# Metabolite profile of human HepG2 liver cancer cells after 12 h of metformin with or without glucose

HepG2 hepatocellular carcinoma cells were kept for 12 hours in 5 mM glucose medium or glucose-free medium, each with or without 2.5 mM metformin, a dose chosen as the highest that slows proliferation without killing the cells. Metformin, a first-line antidiabetic drug, inhibits mitochondrial respiratory complex I and thereby activates the energy sensor AMPK. Polar metabolites were extracted from the cells and measured by gas chromatography-mass spectrometry after chemical derivatization.

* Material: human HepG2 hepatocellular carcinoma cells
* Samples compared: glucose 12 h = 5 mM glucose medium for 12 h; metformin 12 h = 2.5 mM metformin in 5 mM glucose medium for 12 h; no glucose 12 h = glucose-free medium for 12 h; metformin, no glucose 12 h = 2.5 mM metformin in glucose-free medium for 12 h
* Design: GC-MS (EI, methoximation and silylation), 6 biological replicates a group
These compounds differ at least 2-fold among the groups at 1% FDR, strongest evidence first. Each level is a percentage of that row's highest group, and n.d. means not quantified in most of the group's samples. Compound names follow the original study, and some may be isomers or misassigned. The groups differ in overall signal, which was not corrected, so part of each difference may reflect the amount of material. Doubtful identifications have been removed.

Metabolite,glucose 12 h,metformin 12 h,no glucose 12 h,"metformin, no glucose 12 h"
Citric acid,100,8,63,11
Hypoxanthine,15,100,12,40
Malic acid,100,77,88,17
Taurine,100,75,54,21
Fructose,100,62,45,72

Citrate drops sharply in both metformin-treated groups, whatever the glucose supply, whereas malate falls mainly when metformin is combined with glucose withdrawal. Hypoxanthine, a purine breakdown product, is highest in metformin-treated cells given glucose and is also raised with metformin in glucose-free medium. This is an untargeted survey of a few dozen annotated compounds, so individual identifications are putative.